## Complex lipids in LPS-stimulated mouse macrophages (reverse-phase, positive ion mode)

Mouse macrophages were cultured in control medium for a day and then stimulated for 24 hours with lipopolysaccharide (LPS). LPS is a bacterial product that drives an inflammatory, glycolytic activation state. These cells formed the comparison group in a study of TGF-β pretreatment of macrophages. Lipid extracts were separated by reverse-phase chromatography and measured in positive ion mode.

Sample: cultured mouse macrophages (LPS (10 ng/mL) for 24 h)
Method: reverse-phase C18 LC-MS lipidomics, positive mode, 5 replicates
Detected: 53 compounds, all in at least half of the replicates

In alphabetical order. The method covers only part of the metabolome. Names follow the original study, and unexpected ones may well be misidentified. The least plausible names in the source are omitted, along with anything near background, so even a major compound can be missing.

CAR 18:0
Cer 18:0;O2/16:0
Cer 18:1;O2/16:0
Cer 18:1;O2/18:0
Cer 18:1;O2/20:0
Cer 18:1;O2/24:0
Cer 18:1;O2/24:1
DG 16:0_20:4
DG 18:0_20:4
GlcCer 18:1;O2/16:0
GlcCer 18:1;O2/22:0
GlcCer 18:1;O2/24:0
GlcCer 18:1;O2/24:1
LacCer 18:1;O2/24:1
LPC 16:0
LPC 16:1
LPC 18:0
LPC 18:1
LPC 18:2
LPC 20:3
LPC 20:4
LPC 22:5
LPC 22:6
LPC O-18:0
LPE 16:0
LPE 18:0
Nicotinamide
PC 16:0_16:0
PC 16:0_18:0
PC 16:0_22:5
PC 16:1_18:1
PC 18:0_18:0
PC 18:0_18:1
PC 18:0_20:4
PC 18:1_18:2
PC 18:1_22:4
PC 18:1_22:5
PC P-16:0_18:1
PC P-16:0_22:6
PE 18:0_18:1
PE 18:1_18:1
PE 18:1_18:2
PE 18:1_22:6
PE P-18:1_18:1
PS 18:0_22:5
SM 18:1;O2/14:0
SM 18:1;O2/18:0
SM 18:1;O2/20:0
SM 18:1;O2/22:0
SM 18:1;O2/24:0
SM 18:1;O2/24:1
SM 34:1;O2
Sphingosine

Sphingolipids make up a large part of the list: ceramides, glucosyl- and lactosylceramide, and sphingomyelins with acyl chains from 14 to 24 carbons, along with free sphingosine. Phosphatidylcholines and lysophosphatidylcholines form the other main group, and they include plasmalogen species. Arachidonate-containing diacylglycerols are also present.